Kidney short-chain fatty acids in mice after bilateral renal ischemia-reperfusion versus sham surgery

Acute kidney injury was induced in mice by temporarily clamping both renal arteries; controls had sham surgery. Kidney tissue was analysed by targeted GC-MS for short-chain fatty acids, which originate mainly from gut bacterial fermentation and reach organs through the circulation.

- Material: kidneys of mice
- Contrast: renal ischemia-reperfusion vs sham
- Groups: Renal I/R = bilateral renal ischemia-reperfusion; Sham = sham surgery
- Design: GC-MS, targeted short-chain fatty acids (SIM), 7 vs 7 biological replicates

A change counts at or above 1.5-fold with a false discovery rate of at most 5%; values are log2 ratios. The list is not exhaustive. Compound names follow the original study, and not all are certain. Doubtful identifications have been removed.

Of 7 compounds compared, none was higher and 3 lower in “Renal I/R” than in “Sham”.

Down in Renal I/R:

| Name | Log2 ratio | Replicates agreeing |
| --- | --- | --- |
| Caproic acid | -1.4 | 7/7 |
| Butyric acid | -1.2 | 7/7 |
| Valeric acid | -1.1 | 7/7 |

Caproic, butyric and valeric acids are each about 2.2- to 2.6-fold lower in injured kidneys. The tissue contains blood, and injury alters renal perfusion, so the values mix tissue and circulating pools.